## Erythritol

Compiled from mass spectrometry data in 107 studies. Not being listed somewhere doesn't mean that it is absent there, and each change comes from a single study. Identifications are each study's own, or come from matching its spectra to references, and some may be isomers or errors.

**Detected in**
- blood plasma (Homo sapiens) [21 studies]
- blood serum (Mus musculus) [10 studies]
- blood serum (Homo sapiens) [9 studies]
- urine (Homo sapiens) [6 studies]
- feces (Homo sapiens) [4 studies]
- liver (Mus musculus) [4 studies]
- blood plasma (Mus musculus) [4 studies]
- shoot (Arabidopsis thaliana) [2 studies]
- breast milk (Homo sapiens) [2 studies]
- brain (Mus musculus) [2 studies]
- blood serum (Rattus norvegicus) [2 studies]
- blood serum (Sus scrofa) [2 studies]
- root (Arabidopsis thaliana) [1 study]
- aerial parts (Arabidopsis thaliana) [1 study]
- conidia (Aspergillus nidulans) [1 study]
- cultured cells (Candida glabrata) [1 study]
- larva (Danio rerio) [1 study]
- whole body (Drosophila melanogaster) [1 study]
- head (Drosophila melanogaster) [1 study]
- cultured cells (Dunaliella sp.) [1 study]
- blood plasma (Equus caballus) [1 study]
- cultured cells (Escherichia coli) [1 study]
- feces (Gallus gallus) [1 study]
- mycelium (Glomerella cingulata) [1 study]
- tempeh (Glycine max with Rhizopus sp.) [1 study]
- HEK293 cells (Homo sapiens) [1 study]
- dried blood spot (Homo sapiens) [1 study]
- pluripotent stem cells (Homo sapiens) [1 study]
- definitive endoderm (Homo sapiens) [1 study]
- bronchial epithelial lining fluid (Homo sapiens) [1 study]
- sputum (Homo sapiens) [1 study]
- Ramos cells (Homo sapiens) [1 study]
- saliva (Homo sapiens) [1 study]
- B cells (Homo sapiens with Human gammaherpesvirus 4) [1 study]
- PC-3M cells (Homo sapiens) [1 study]
- patient-derived xenograft tumor (Homo sapiens with Mus musculus) [1 study]
- breast tumor (Homo sapiens) [1 study]
- meconium (Homo sapiens) [1 study]
- HepaRG cells (Homo sapiens) [1 study]
- MCF-7 cells (Homo sapiens) [1 study]
- MDA-MB-231 cells (Homo sapiens) [1 study]
- glioblastoma xenograft (Homo sapiens with Mus musculus) [1 study]
- neuroepithelial stem cells (Homo sapiens) [1 study]
- Jurkat cells (Homo sapiens) [1 study]
- MOLT-16 cells (Homo sapiens) [1 study]
- pancreas (Homo sapiens) [1 study]
- Panc 10.05 cells (Homo sapiens) [1 study]
- synovial fluid (Homo sapiens) [1 study]
- grain (Hordeum vulgare) [1 study]
- shoot (Lotus burttii) [1 study]
- shoot (Lotus corniculatus) [1 study]
- shoot (Lotus creticus) [1 study]
- shoot (Lotus filicaulis) [1 study]
- shoot (Lotus japonicus) [1 study]
- shoot (Lotus tenuis) [1 study]
- shoot (Lotus uliginosus) [1 study]
- colon (Macaca fascicularis) [1 study]
- seed (Medicago truncatula) [1 study]
- feces (Mus musculus) [1 study]
- colon (Mus musculus) [1 study]
- lens fiber cells (Mus musculus) [1 study]
- embryonic stem cells (Mus musculus) [1 study]
- prostate (Mus musculus) [1 study]
- placenta (Mus musculus) [1 study]
- fetal serum (Mus musculus) [1 study]
- cerebral cortex (Mus musculus) [1 study]
- embryonic fibroblasts (Mus musculus) [1 study]
- cecal content (Mus musculus) [1 study]
- striatum (Mus musculus) [1 study]
- leaf (Nicotiana tabacum) [1 study]
- grain (Oryza sativa) [1 study]
- leaf (Pisum sativum) [1 study]
- urine (Rattus norvegicus) [1 study]
- feces (Rattus norvegicus) [1 study]
- leaf (Vitis vinifera) [1 study]
- grassland soil (microbial community) [1 study]

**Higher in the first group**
- EDTA blood plasma of adults | transplant recipients at acute GvHD onset vs healthy sibling donors | 1.5x (n=12)
- colonic and rectal feces of neonatal Wistar rats | sodium butyrate vs saline for 2 weeks, both after hypoxic-ischemic brain damage | 3.2x (n=6)
- heads of mixed-sex adult Drosophila melanogaster on the iso31 background | redeye mutant vs iso31 control | 2.1x (n=5)
- leaves of field-grown Vitis vinifera 'Malvasia Fina' vines | esca scorched leaves vs healthy vines | 2.5x (n=6)
- leaves of field-grown Vitis vinifera 'Malvasia Fina' vines | esca scorched vs chlorotic leaves | 2.1x (n=6)
- youngest fully developed leaves of pea (Pisum sativum cv. Finale) plants grown under phosphate deficiency | Rhizophagus irregularis inoculation vs uninoculated, 42 days | 6.9x (n=6)
- liver of adult male C57BL/6J mice | high-fat diet vs standard diet, NQO1 transgenic | 1.8x (n=5)
- shoots of Lotus corniculatus var. San Gabriel plants | gradual NaCl stress up to 150 mM vs control | 1.6x (n=6)
- shoots of Lotus japonicus MG-20 plants | gradual NaCl stress up to 150 mM vs control | 1.6x (n=6)

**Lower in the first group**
- cells of the clinical Escherichia coli isolate B36 | pooled human serum vs RPMI medium (2 h) | 4x (n=6)
- cells of the clinical Escherichia coli isolate MS14384 | pooled human serum vs RPMI medium (2 h) | 7.1x (n=6)
- cells of the clinical Escherichia coli isolate MS14386 | pooled human serum vs RPMI medium (2 h) | 5.6x (n=6)
- cells of the clinical Escherichia coli isolate MS14387 | pooled human serum vs RPMI medium (2 h) | 4.5x (n=5)
- definitive endoderm cells differentiated from human pluripotent stem cells vs human pluripotent stem cells | definitive endoderm vs pluripotent stem cells, wild type | 7x (n=8)
- dorsolateral prostate lobes of 24-week-old FVB mice | Hi-MYC vs wild type, both on control diet | 14x (n=6)
- dorsolateral prostate lobes of 24-week-old FVB mice | Hi-MYC vs wild type, both on high-fat diet | 12x (n=6)